## Metabolites of Bacillus siamensis BT-9-1 colonies on yeast extract–mannitol agar, negative-ion LC-MS

Bacillus siamensis BT-9-1 is a non-rhizobial endophyte isolated from root nodules of the wild legume Sophora davidii growing in mildly saline–alkali soil, where it helps the nitrogen-fixing symbiont Mesorhizobium metallidurans grow under stress. Colonies grown for 5 days on standard yeast extract–mannitol agar (pH 7.5) were washed in saline, extracted with cold 80% methanol and profiled by untargeted reverse-phase LC-MS in negative ion mode, which favours acidic compounds such as carboxylic acids and phosphorylated sugars.

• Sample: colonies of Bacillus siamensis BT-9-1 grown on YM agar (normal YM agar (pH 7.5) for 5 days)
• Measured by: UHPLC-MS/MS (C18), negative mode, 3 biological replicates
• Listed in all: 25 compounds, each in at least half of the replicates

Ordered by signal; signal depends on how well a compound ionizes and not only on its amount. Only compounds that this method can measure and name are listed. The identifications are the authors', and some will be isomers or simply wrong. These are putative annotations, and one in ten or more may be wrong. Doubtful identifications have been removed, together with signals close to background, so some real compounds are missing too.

Stearic acid; Palmitic acid; 3-Hydroxymyristic acid; Pentadecanoic acid; 2-Deoxyribose 5-phosphate; Succinic acid; cAMP; Uridine; 2-Isopropylmalic acid; Myristic acid; Xanthosine; Tryptophan.
Ala-Ile; Xanthine; Ribose 5-phosphate; AMP; Mannose 6-phosphate; NADH; Glycerol 3-phosphate; Gluconic acid; Erythrose 4-phosphate; Aspartic acid; Ala-Ala; Serine.
Glutamine.

Free saturated fatty acids lead the list, including stearic, palmitic, 3-hydroxymyristic and pentadecanoic acids; Bacillus membranes are rich in 15-carbon branched-chain fatty acids, which this method may not separate from the straight-chain isomer. Central-metabolism intermediates such as pentose phosphates, erythrose 4-phosphate, succinic acid and 2-isopropylmalic acid, an intermediate of leucine biosynthesis, are also detected. Because the cells were scraped from agar, some compounds may partly come from the yeast extract in the medium.